# Root metabolite changes five days after rewatering droughted alfalfa (Medicago sativa) cultivar WL168

Seedlings of the drought-resistant alfalfa cultivar WL168 were droughted for 7 days at 12–15% soil relative water content. Roots of plants then rewatered for 5 days were compared with roots of plants still under drought. Extracts were analysed by reverse-phase UPLC-QTOF mass spectrometry in negative ion mode.

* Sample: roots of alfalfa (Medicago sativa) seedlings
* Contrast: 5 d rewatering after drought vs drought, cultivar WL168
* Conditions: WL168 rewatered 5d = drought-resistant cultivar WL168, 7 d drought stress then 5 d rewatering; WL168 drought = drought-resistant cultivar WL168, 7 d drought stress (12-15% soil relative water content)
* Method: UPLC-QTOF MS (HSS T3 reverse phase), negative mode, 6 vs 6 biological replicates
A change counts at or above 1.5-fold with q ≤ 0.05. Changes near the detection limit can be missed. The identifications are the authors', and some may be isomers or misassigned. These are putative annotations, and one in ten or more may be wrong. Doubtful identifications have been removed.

Of 36 compounds tested, 14 were higher and 6 lower in “WL168 rewatered 5d” than in “WL168 drought”.

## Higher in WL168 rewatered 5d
* Isoliquiritigenin — 6.2x, 6/6 agree, q=4e-06
* LPE 18:0 — 4.7x, 6/6 agree, q=5e-05
* LPC 18:2 — 4.5x, 6/6 agree, q=0.0004
* Aconitic acid — 4.3x, 6/6 agree, q=2e-08
* LPE 18:2 — 3.5x, 6/6 agree, q=5e-06
* Apigenin — 3.4x, 6/6 agree, q=0.008
* LPE 16:0 — 3.3x, 6/6 agree, q=0.002
* 3,9-Dihydroxypterocarpan — 3x, 6/6 agree, q=0.0004
* Rhamnose — 2.1x, 6/6 agree, q=0.0001
* Pantothenic acid — 1.9x, 6/6 agree, q=0.0003
* LPC 18:0 — 1.8x, 6/6 agree, q=0.03
* LPG 16:0 — 1.8x, 5/6 agree, q=0.03
* Formononetin — 1.7x, 6/6 agree, q=6e-05
* Sinapic acid — 1.5x, 6/6 agree, q=0.01

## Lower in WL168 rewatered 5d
* Uridine — 9.2x, 4/4 agree, q=5e-06
* Raffinose — 5.4x, 3/3 agree, q=4e-05
* 22-Hydroxydocosanoic acid — 2.1x, 6/6 agree, q=0.0001
* 12,13-DiHOME — 2x, 6/6 agree, q=4e-06
* Phenylalanine — 1.6x, 6/6 agree, q=0.0009
* 9,10-DiHOME — 1.6x, 6/6 agree, q=0.002

Isoflavonoid-pathway compounds were higher after five days of recovery than under drought, led by isoliquiritigenin at about sixfold. Lysophospholipids followed the same pattern. Uridine and raffinose, by contrast, were several-fold lower than in droughted roots.